Title: Lipids in fasting serum of older male smokers, positive-ion reversed-phase LC-MS

Fasting serum was collected at baseline from participants of a large Finnish cancer-prevention trial in male smokers aged 50 to 69, who were randomized to alpha-tocopherol and/or beta-carotene supplements. These are the matched controls of a nested case-control study who did not develop liver cancer during follow-up. Lipids were extracted with methanol and methyl tert-butyl ether and profiled by reversed-phase liquid chromatography with positive-ion electrospray mass spectrometry.

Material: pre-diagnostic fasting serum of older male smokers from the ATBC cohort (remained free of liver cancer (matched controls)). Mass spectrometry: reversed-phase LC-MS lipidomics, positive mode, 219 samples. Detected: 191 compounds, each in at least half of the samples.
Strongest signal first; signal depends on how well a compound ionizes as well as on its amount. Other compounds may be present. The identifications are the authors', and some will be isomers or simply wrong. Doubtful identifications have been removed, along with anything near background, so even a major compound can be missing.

PC 34:2; PC 34:1; PC 36:2; PC 36:4; PC 38:6; PC 36:3; LPC 16:0; PC 38:4; SM 34:1;O2; PC 38:5.
PC 36:1; PC 40:6; SM 36:2;O2; PC 36:5; SM 42:2;O2; PC 38:3; PC 32:1; LPC 18:0; SM 40:1;O2; PC 40:7.
LPC 18:2; SM 40:2;O2; SM 42:3;O2; SM 36:1;O2; PC 34:3; PC 30:0; PC 32:0; PC 35:2; PC 40:5; LPC 18:1.
PC O-36:5; SM 38:1;O2; PC O-38:5; PC O-36:4; PC 33:1; SM 42:1;O2; Cholesterol; PC O-38:6; SM 41:1;O2; SM 41:2;O2.
SM 38:2;O2; PC O-34:3; SM 32:1;O2; PC 33:2; PC O-34:2; SM 34:2;O2; TG 16:0_16:0_18:0; PC 35:1; PC O-38:4; PC 35:3.
PC 37:5; PC O-40:7; PC 34:0; LPC 20:4; SM 34:0;O2; Cer 42:1;O2; SM 39:1;O2; PC O-38:7; PC O-36:6; SM 33:1;O2.
PC 38:2; Cer 42:2;O2; PC O-34:1; PC 37:4; PC 32:2; LPC 22:6; PE 38:6; TG 54:6; PC O-36:2; Cer 40:1;O2.
PE O-38:4 or PE P-38:5; PC 39:6; PC 33:0; PC 31:0; PE 38:4; PC O-32:0; PC 37:3; Cer 41:1;O2; PC 40:4; LPC 16:1.
PC O-32:1; LPC 20:3; SM 43:2;O2; PC O-40:5 or PC P-40:6; PC O-36:3; CAR 16:0; LPC 14:0; TG 16:1_18:2_18:3; SM 37:1;O2; SM 36:0;O2.
CAR 10:0; PC 35:4; SM 39:2;O2; LPC 20:5; PC 32:3; PE O-38:5 or PE P-38:6; PC O-40:4 or PC P-40:5; TG 18:0_18:2_22:5; PE O-36:4 or PE P-36:5; GlcCer 42:1;O2.
PC 36:6; PC 37:6; PC 34:4; GlcCer 18:1;O2/22:0; Cer 34:1;O2; PE O-36:2 or PE P-36:3; LPC 15:0; PC 37:2; GlcCer 18:1;O2/24:1; CAR 12:0.
PC O-38:3; LPC O-16:1; PE 36:4; PC 16:1_22:6; TG 18:0_18:2_20:0; TG 16:0_17:1_22:5; PC 38:7; TG 18:0_18:1_20:0; CAR 18:2; CAR 18:0.
PC 40:8; TG 18:1_18:3_18:4; PE 34:2; TG 14:0_16:0_17:0; Cer 38:1;O2; TG 15:0_16:0_22:5; PC O-40:3 or PC P-40:4; PC 42:6; LPC O-16:0; TG 16:0_18:3_22:6.
CAR 12:1; SM 43:1;O2; CAR 14:1; TG 54:7; LPC 22:5; Cer 36:1;O2; PC O-42:6; SM 32:2;O2; TG 13:0_16:1_18:1; TG 17:0_18:1_20:4.
TG 16:0_17:0_18:0; CAR 10:1; PC 42:7; SM 30:1;O2; PE O-40:5 or PE P-40:6; LPE 18:2; TG 48:4; SM 40:0;O2; SM 38:0;O2; PC O-40:8: detected in 216 of 219.
LPC 18:3; PC 28:0; LPC 20:2; LPE 18:0; TG 18:0_18:1_20:3; TG 16:0_20:4_22:6; PC 35:5; PC 30:1; TG 55:1; PC 42:5.
LPC O-18:1; LPC 20:1; SM 32:0;O2; LPC 20:0; TG 12:0_16:0_17:1; CAR 14:2; LPC 17:1; PC 39:4; SM 36:3;O2; SM 44:2;O2.
PE 36:1; CAR 18:1; TG 18:1_18:2_19:1; TG O-52:1; PC 31:1; TG 58:3; PE O-36:1 or PE P-36:2; PC 34:5; TG 14:1_18:2_18:3; LacCer 18:1;O2/24:1.
TG 54:8; PE O-40:5; PE O-34:1 or PE P-34:2; LPC 22:4; TG 51:5; SM 42:0;O2; TG 58:4; TG 59:3; TG 56:10; TG 60:4.
TG 60:6.

The top ranks are dominated by phosphatidylcholines, led by PC 34:2, PC 34:1 and PC 36:2, followed by lysophosphatidylcholines and sphingomyelins, all of which carry a choline headgroup that ionizes efficiently in positive mode. Cholesterol ionizes poorly by electrospray, so its low rank does not reflect its true serum abundance.